Small molecules in newborn goat ovaries (negative-ion LC-MS)

Whole ovaries were collected from female Jining Gray goats one to a few days after birth. Their methanol extracts were profiled by reverse-phase liquid chromatography and high-resolution mass spectrometry in negative ion mode. This mode favours acidic compounds such as free fatty acids, organic acids, nucleotides and sugar phosphates. The Jining Gray breed reaches puberty unusually early, at around two months of age.

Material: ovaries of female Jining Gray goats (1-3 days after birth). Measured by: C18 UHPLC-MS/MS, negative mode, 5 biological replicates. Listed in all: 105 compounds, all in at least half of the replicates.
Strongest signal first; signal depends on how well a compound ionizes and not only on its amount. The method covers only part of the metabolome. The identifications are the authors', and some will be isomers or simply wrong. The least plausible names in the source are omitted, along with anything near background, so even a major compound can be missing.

Arachidonic acid
Docosahexaenoic acid
Adrenic acid
Docosapentaenoic acid
FA 22:5
Dihomo-gamma-linolenic acid
Ascorbic acid
Uridine
FA 20:2
Palmitic acid
Stearic acid
Palmitoleic acid
LPC 16:0
Malic acid
Pyroglutamic acid
FA 20:1
13-HODE
LPI 20:4
Succinic acid
Aspartic acid
LPC 20:4
LPS 18:1
Linoleic acid
LPC 18:2
Threonic acid
LPE 16:0
GABA
Inositol
Glutathione disulfide
LPC 18:1
LPE 22:6
Taurine
LPC 16:1
LPC 15:0
Cystine
Glutathione
Xanthine
LPC 14:0
UDP-N-acetylgalactosamine
LPC 18:0
Glu-Glu
Citric acid
Myristic acid
LPI 18:1
LPE 22:5
Phosphoethanolamine
UDP-glucose
LPG 18:1
3-Hydroxybutyric acid
LPC 22:6
Histidine
Glu-Gln
Tyrosine
Phenylalanine
LPS 20:4
Thymidine
2-Hydroxyglutaric acid
3-Phosphoglyceric acid
CMP
LPI 18:2
Sedoheptulose 7-phosphate
Citrulline
Uric acid
LPE 22:4
LPC 17:0
N-Acetylalanine
Fumaric acid
LPS 18:0
LPC 22:5
N-Glycolylneuraminic acid
LPI 16:0
CMP-N-acetylneuraminic acid
Prostaglandin E2
Xanthosine
12,13-DiHOME
gamma-Glu-Tyr
LPS 22:6
LPA 18:0
LPG 16:0
Allantoin
Indoxyl sulfate
N-Acetylaspartic acid
LPC 20:3
gamma-Glu-Cys
Fructose
UMP
N-Acetylglutamic acid
Pentadecanoic acid
Lauric acid
2'-Deoxyinosine
IMP
LPA 18:1
LPE 18:2
N-Acetylmethionine
NAD+
CAR 4:0
4-Pyridoxic acid
Kynurenine
NADH
FMN
GDP-L-fucose
Arachidic acid
Glycerol 3-phosphate
Phenylacetylglutamine
Deoxyguanosine

Free polyunsaturated fatty acids give the strongest signals: arachidonic acid, docosahexaenoic acid, adrenic acid and docosapentaenoic acid. Lysophospholipids, TCA-cycle acids, glutathione and UDP-sugars are also detected. Signal intensity depends strongly on how well each compound ionizes, so ranks across different compounds are only a rough guide to amount.